Adenosine 5'-phosphosulfate

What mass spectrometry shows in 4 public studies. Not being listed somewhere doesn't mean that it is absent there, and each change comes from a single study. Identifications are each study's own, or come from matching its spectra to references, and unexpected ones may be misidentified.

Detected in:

• cultured cells (Acidithiobacillus ferrooxidans): 1 study
• HCCLM3 cells (Homo sapiens): 1 study
• cultured cells (Sulfitobacter sp.): 1 study

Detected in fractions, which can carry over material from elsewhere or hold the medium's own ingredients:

• cell suspension culture, soluble fraction (Arabidopsis thaliana): 1 study